Metabolite changes in ASN2-deleted versus wild-type Candida glabrata in DMEM

ASN2 encodes an asparagine synthetase that forms asparagine from aspartate, using glutamine as nitrogen donor and ATP for energy. Wild-type and ASN2 deletion strains of the yeast pathogen Candida glabrata were incubated for 3 h in DMEM, which lacks asparagine. Intracellular metabolites were then quantified with a targeted LC-MS/MS panel.

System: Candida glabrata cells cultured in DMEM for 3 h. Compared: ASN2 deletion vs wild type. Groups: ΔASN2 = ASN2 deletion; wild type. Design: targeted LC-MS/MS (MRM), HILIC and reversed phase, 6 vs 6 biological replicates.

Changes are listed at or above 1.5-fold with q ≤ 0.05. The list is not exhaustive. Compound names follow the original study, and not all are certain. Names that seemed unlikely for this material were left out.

Of 91 compounds compared, 31 were higher and 33 lower in “ΔASN2” than in “wild type”.

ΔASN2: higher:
{"name": "dTMP", "fold_change": "89×"}
{"name": "Guanosine", "fold_change": "23×"}
{"name": "dAMP", "fold_change": "22×"}
{"name": "Trehalose 6-phosphate", "fold_change": "11×"}
{"name": "2-Hydroxyglutaric acid", "fold_change": "8.9×"}
{"name": "GMP", "fold_change": "8.3×"}
{"name": "N-Acetylglucosamine 1-phosphate", "fold_change": "7.8×"}
{"name": "AMP", "fold_change": "6×"}
{"name": "Glutathione disulfide", "fold_change": "5.4×"}
{"name": "Acetyl-CoA", "fold_change": "5.1×"}
{"name": "Fructose 1,6-bisphosphate", "fold_change": "4.8×"}
{"name": "2-Oxoglutaric acid", "fold_change": "4.5×"}
{"name": "Oxalic acid", "fold_change": "4.5×"}
{"name": "NADP+", "fold_change": "3.9×"}
{"name": "N-Acetylglucosamine 6-phosphate", "fold_change": "3.5×"}
{"name": "Pyruvic acid", "fold_change": "3.4×"}
{"name": "Thiamine pyrophosphate", "fold_change": "3.2×"}
{"name": "UMP", "fold_change": "3.2×"}
{"name": "UDP-N-acetylglucosamine", "fold_change": "3.1×"}
{"name": "UDP", "fold_change": "3×"}
{"name": "Glutamine", "fold_change": "2.6×"}
{"name": "Isocitric acid", "fold_change": "2.5×"}
{"name": "Glycerophosphoric acid", "fold_change": "2.5×"}
{"name": "Glyceraldehyde 3-phosphate", "fold_change": "2.4×"}
{"name": "Orotic acid", "fold_change": "2.2×"}
{"name": "Citric acid", "fold_change": "2.2×"}
{"name": "Anthranilic acid", "fold_change": "2.1×"}
{"name": "Glucose", "fold_change": "1.9×"}
{"name": "Pyroglutamic acid", "fold_change": "1.7×"}
{"name": "Adenosine", "fold_change": "1.6×"}

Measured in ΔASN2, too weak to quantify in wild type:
{"metabolite": "Fructose 6-phosphate", "replicates_detected": "6/6"}

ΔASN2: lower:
{"metabolite": "Cysteine", "fold_change": "24×"}
{"metabolite": "Cystine", "fold_change": "13×"}
{"metabolite": "Gluconic acid", "fold_change": "10×"}
{"metabolite": "Glutathione", "fold_change": "7.8×"}
{"metabolite": "Glyceric acid", "fold_change": "6.2×"}
{"metabolite": "Fumaric acid", "fold_change": "4.6×"}
{"metabolite": "Sedoheptulose 7-phosphate", "fold_change": "4.3×"}
{"metabolite": "Isoleucine", "fold_change": "3.4×"}
{"metabolite": "Uracil", "fold_change": "3.3×"}
{"metabolite": "Asparagine", "fold_change": "3.1×"}
{"metabolite": "Methionine", "fold_change": "3×"}
{"metabolite": "Adenine", "fold_change": "2.9×"}
{"metabolite": "Leucine", "fold_change": "2.9×"}
{"metabolite": "Valine", "fold_change": "2.8×"}
{"metabolite": "Tryptophan", "fold_change": "2.7×"}
{"metabolite": "Proline", "fold_change": "2.6×"}
{"metabolite": "Tyrosine", "fold_change": "2.6×"}
{"metabolite": "Argininosuccinic acid", "fold_change": "2.5×"}
{"metabolite": "Phenylalanine", "fold_change": "2.5×"}
{"metabolite": "Ribose", "fold_change": "2.4×"}
{"metabolite": "ATP", "fold_change": "2.2×"}
{"metabolite": "Glycine", "fold_change": "2×"}
{"metabolite": "Glucose 6-phosphate", "fold_change": "1.9×"}
{"metabolite": "Uridine", "fold_change": "1.9×"}
{"metabolite": "Malic acid", "fold_change": "1.8×"}
{"metabolite": "Threonine", "fold_change": "1.8×"}
{"metabolite": "NAD+", "fold_change": "1.7×"}
{"metabolite": "Alanine", "fold_change": "1.7×"}
{"metabolite": "Lysine", "fold_change": "1.7×"}
{"metabolite": "Serine", "fold_change": "1.6×"}
{"metabolite": "Glucosamine 6-phosphate", "fold_change": "1.6×"}

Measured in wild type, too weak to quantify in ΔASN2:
{"name": "Fructose", "replicates_detected": "6/6"}
{"name": "Glucosamine", "replicates_detected": "6/6"}

Asparagine falls in the deletion strain, along with many other free amino acids including isoleucine, leucine, valine, methionine and the aromatic amino acids. Cysteine and reduced glutathione drop steeply while glutathione disulfide rises, which points to a more oxidized thiol pool, and deoxynucleotides such as dTMP and dAMP rise strongly. A single deletion strain was compared, but adding asparagine reverses most of these differences, which argues against clonal drift as the cause.